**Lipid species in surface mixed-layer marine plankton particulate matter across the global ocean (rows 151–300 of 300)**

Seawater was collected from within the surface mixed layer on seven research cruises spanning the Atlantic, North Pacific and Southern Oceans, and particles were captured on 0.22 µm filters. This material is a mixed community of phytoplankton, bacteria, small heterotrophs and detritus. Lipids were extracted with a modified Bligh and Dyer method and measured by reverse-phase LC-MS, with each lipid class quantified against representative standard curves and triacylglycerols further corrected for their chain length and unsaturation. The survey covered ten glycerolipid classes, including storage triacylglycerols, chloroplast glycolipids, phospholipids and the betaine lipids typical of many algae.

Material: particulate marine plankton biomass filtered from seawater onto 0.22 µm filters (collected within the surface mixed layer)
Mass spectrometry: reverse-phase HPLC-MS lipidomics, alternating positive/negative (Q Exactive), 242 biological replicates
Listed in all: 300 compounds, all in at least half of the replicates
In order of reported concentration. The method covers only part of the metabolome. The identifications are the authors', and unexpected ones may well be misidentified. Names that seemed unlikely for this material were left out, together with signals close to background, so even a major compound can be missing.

151. DGCC 36:5
152. PE 40:10
153. TG 56:5
154. MGDG 32:3
155. PC 34:1
156. MGDG 32:0
157. DGTS 32:3 or DGTA 32:3
158. DGCC 34:5
159. SQDG 36:5
160. DGDG 36:5
161. PC 32:0
162. TG 66:14
163. PE 32:0
164. TG 48:7
165. DGTS 34:3 or DGTA 34:3
166. PC 40:6
167. DGTS 30:0 or DGTA 30:0
168. DGCC 42:11
169. PC 38:7
170. PG 32:0
171. PE 36:5
172. MGDG 34:7
173. PG 30:0
174. TG 42:1
175. TG 48:8
176. TG 56:4
177. DGTS 38:5 or DGTA 38:5
178. DGTS 40:7 or DGTA 40:7
179. PC 38:10
180. MGDG 36:7
181. PC 34:4
182. PG 34:3
183. SQDG 36:6
184. PE 34:5
185. MGDG 32:4
186. PC 40:9
187. DGTS 38:2 or DGTA 38:2
188. TG 60:6
189. DGDG 36:8
190. MGDG 36:2
191. PE 30:0
192. PC 40:7
193. DGTS 40:9 or DGTA 40:9
194. TG 60:8
195. PE 38:5
196. DGDG 36:2
197. TG 60:9
198. PG 34:4
199. DGTS 38:9 or DGTA 38:9
200. TG 58:4
201. TG 60:4
202. TG 62:9
203. PC 36:10
204. DGDG 36:6
205. DGCC 40:6
206. MGDG 34:3
207. DGDG 34:6
208. TG 60:10
209. TG 44:4
210. TG 46:6
211. DGTS 32:0 or DGTA 32:0
212. TG 44:3
213. DGTS 40:6 or DGTA 40:6
214. DGDG 32:3
215. PC 36:9
216. DGTS 38:7 or DGTA 38:7
217. MGDG 34:8
218. DGDG 36:4
219. PC 38:5
220. PC 40:8
221. PC 38:8
222. DGCC 34:4
223. PE 30:2
224. PC 34:2
225. TG 62:10
226. DGTS 36:4 or DGTA 36:4
227. TG 62:6
228. TG 60:7
229. TG 50:11
230. MGDG 30:3
231. PE 34:3
232. PE 36:3
233. MGDG 38:10
234. DGCC 32:1
235. TG 42:2
236. DGTS 36:8 or DGTA 36:8
237. PG 36:3
238. MGDG 36:8
239. DGTS 36:7 or DGTA 36:7
240. DGTS 36:1 or DGTA 36:1
241. TG 62:11
242. DGTS 38:8 or DGTA 38:8
243. DGCC 40:11
244. TG 48:9
245. PC 36:8
246. DGCC 34:2
247. MGDG 38:9
248. DGTS 34:0 or DGTA 34:0
249. DGTS 40:8 or DGTA 40:8
250. TG 62:8
251. TG 44:5
252. DGTS 42:10 or DGTA 42:10
253. DGCC 40:10
254. DGCC 38:7
255. PC 34:3
256. TG 62:7
257. DGDG 36:3
258. TG 60:5
259. PG 32:3
260. DGCC 32:2
261. PE 38:9
262. MGDG 36:3
263. DGCC 40:7
264. DGCC 30:1
265. PC 36:3
266. DGCC 40:8
267. TG 48:10
268. TG 66:16
269. DGCC 34:3
270. DGTS 38:1 or DGTA 38:1
271. DGTS 34:6 or DGTA 34:6
272. DGCC 40:9
273. TG 60:11
274. PE 38:10
275. PG 30:2
276. TG 42:3
277. PE 38:8
278. MGDG 32:8
279. TG 66:15
280. SQDG 36:1
281. PE 34:6
282. TG 64:12
283. DGCC 36:4
284. TG 64:11
285. PG 34:6
286. PG 36:4
287. DGCC 38:2
288. PE 34:4
289. TG 44:6
290. TG 64:8
291. TG 64:10
292. PE 36:7
293. TG 66:12
294. PG 32:4
295. PE 36:10
296. DGCC 38:10
297. DGTS 38:3 or DGTA 38:3
298. TG 66:10
299. PE 36:8
300. MGDG 38:7